Metabolites annotated in mouse cecal contents by positive-mode LC-MS in an MC903 dermatitis model

Mice were given an atopic dermatitis-like skin condition by topical MC903 (calcipotriol, a vitamin D analogue), and some were fed live or heat-killed Ligilactobacillus salivarius Ls.0403, a candidate probiotic lactic acid bacterium; untreated controls were included. Cecal contents were surveyed by untargeted liquid chromatography-mass spectrometry in positive ionization mode, with putative annotation by mass and fragmentation spectra against databases. The names below are reported for all groups together, without amounts.

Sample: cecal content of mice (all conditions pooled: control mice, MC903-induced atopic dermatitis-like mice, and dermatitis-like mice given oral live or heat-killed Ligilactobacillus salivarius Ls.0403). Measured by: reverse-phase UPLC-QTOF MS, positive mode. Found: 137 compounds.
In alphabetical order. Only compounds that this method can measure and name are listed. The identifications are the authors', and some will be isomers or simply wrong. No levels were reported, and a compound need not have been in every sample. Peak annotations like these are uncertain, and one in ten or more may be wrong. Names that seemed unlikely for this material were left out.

3,7-Dihydroxy-12-oxocholanoic acid
7-Ketodeoxycholic acid
Ala-Glu
Ala-Lys
Ala-Phe
Ala-Pro
Alanine
AMP
Arg-Ile
Arg-Val
Arginine
Asn-Leu
Asp-Glu
Asp-Leu
CAR 16:0
Carnitine
Cer 18:1;O2/16:0
Choline
Creatine
Creatinine
Cytosine
Daidzein
dAMP
Deoxyadenosine
Deoxycarnitine
DG 18:1_18:2
FAD
FMN
gamma-Glu-Ala
gamma-Glu-Glu
gamma-Glu-Leu
gamma-Glu-Phe
gamma-Glu-Val
Gln-Val
Glu-Thr
Glu-Trp
Gly-Tyr
Glycerophosphocholine
Guanine
Guanosine
His-Leu
His-Pro
His-Tyr
Histidine
Hyodeoxycholic acid
Hypoxanthine
Ile-Ala
Ile-Arg
Ile-His
Ile-Leu
Ile-Lys
Ile-Met
Ile-Trp
Indole-3-carboxylic acid
Leu-Arg
Leu-Asp
Leu-Pro
Leu-Val
Leucine
LPC 16:0
LPC 18:1
LPC 18:2
LPE 15:0
LPE 18:1
LPE 18:2
Lys-Gly
Lys-Ile
Lys-Pro
Lysine
Maltose
Maltotriose
Methionine
MG 16:1
MG 18:1
MG 18:2
N-Acetylcadaverine
N-Acetylneuraminic acid
N-Acetylputrescine
N6,N6,N6-Trimethyllysine
Oleamide
Oleoyl ethanolamide
Palmitoleamide
Palmitoylethanolamide
Phe-Arg
Phe-Gly
Phe-Phe
Phe-Pro
Phe-Ser
Phe-Thr
Phe-Val
Phenylalanine
Phytosphingosine
Pipecolic acid
Pro-Ala
Pro-Arg
Pro-Asp
Pro-Pro
Pro-Val
Proline
Pyroglutamic acid
Saccharopine
Ser-Ile
Ser-Pro
Soyasapogenol B
Soyasaponin I
Spermidine
Sphinganine
Stearoyl ethanolamide
Stercobilin
Stigmasterol
Tauro-beta-muricholic acid
Thiamine
Thr-Ile
Thr-Phe
Thr-Val
Thymine
Trehalose
Trp-Leu
Tyr-Glu
Tyr-Ile
Tyr-Leu
Tyr-Phe
Tyr-Pro
Tyr-Thr
Tyr-Val
Uracil
Uridine
Urobilin
Urocanic acid
Val-Arg
Val-Glu
Val-Pro
Val-Thr
Val-Trp
Valine
Xanthine
Xanthosine

Alongside amino acids and numerous dipeptides, the list includes products of bacterial metabolism such as N-acetylcadaverine, N-acetylputrescine, urobilin and stercobilin from bilirubin breakdown, and secondary bile acids such as hyodeoxycholic and 7-ketodeoxycholic acid. Daidzein, soyasapogenol B and soyasaponin I are soy constituents and most likely come from the chow. Annotations are putative, and isomeric dipeptides cannot be reliably distinguished.